## PC P-36:1

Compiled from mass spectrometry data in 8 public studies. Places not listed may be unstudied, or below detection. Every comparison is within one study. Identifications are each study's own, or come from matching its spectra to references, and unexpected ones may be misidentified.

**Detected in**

- skeletal muscle (Homo sapiens) — 1 study
- heart left ventricle (Homo sapiens) — 1 study
- HCT116 cells (Homo sapiens) — 1 study
- breast milk (Homo sapiens) — 1 study
- blood plasma (Homo sapiens) — 1 study
- HepG2 cells (Homo sapiens) — 1 study
- gastrocnemius muscle (Mus musculus) — 1 study
- heart (Mus musculus) — 1 study